== SM 18:1;O2/16:0;O ==

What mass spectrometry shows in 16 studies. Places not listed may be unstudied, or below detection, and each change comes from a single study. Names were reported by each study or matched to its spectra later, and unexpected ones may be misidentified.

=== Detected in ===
• blood plasma (Homo sapiens) [4 studies]
• blood serum (Homo sapiens) [2 studies]
• blood serum (Mus musculus) [2 studies]
• feces (Homo sapiens) [1 study]
• skin (Homo sapiens) [1 study]
• leukocytes (Homo sapiens) [1 study]
• pancreas (Homo sapiens) [1 study]
• ISE6 cells (Ixodes scapularis) [1 study]
• ISE6 cells (Ixodes scapularis with Anaplasma phagocytophilum) [1 study]
• ISE6 cells (Ixodes scapularis with Borrelia burgdorferi) [1 study]
• ISE6 cells (Ixodes scapularis with Rickettsia buchneri) [1 study]
• liver (Mus musculus) [1 study]
• epididymal white adipose tissue (Mus musculus) [1 study]
• skeletal muscle (Mus musculus) [1 study]
• visceral white adipose tissue (Mus musculus) [1 study]
• prostate (Mus musculus) [1 study]
• quadriceps muscle (Mus musculus) [1 study]
• blood serum (Rattus norvegicus) [1 study]
• heart (Sus scrofa) [1 study]

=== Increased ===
• hepatocyte PGC-1α4 overexpression vs Alb-Cre control, males on MASLD diet, in liver of male mice fed a high-fat, high-fructose, cholesterol-rich diet: 4.6× (n=11)
• PDAC tumor vs non-tumor pancreatic tissue, in pancreatic tissue from patients with pancreatic ductal adenocarcinoma: 2.2× (n=33)
• Hi-MYC vs wild type, both on control diet, in dorsolateral prostate lobes of 24-week-old FVB mice: 2.4× (n=6)
• Hi-MYC vs wild type, both on high-fat diet, in dorsolateral prostate lobes of 24-week-old FVB mice: 2.3× (n=6)

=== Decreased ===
• acute wound edge day 1 vs unwounded skin, in skin biopsies from the lower leg of older human adults: 1.8× (n=13)
• acute wound edge day 7 vs unwounded skin, in skin biopsies from the lower leg of older human adults: 1.6× (n=13)
• chronic venous ulcer edge vs unwounded skin, in skin biopsies from the lower leg of older human adults: 2.4× (n=9)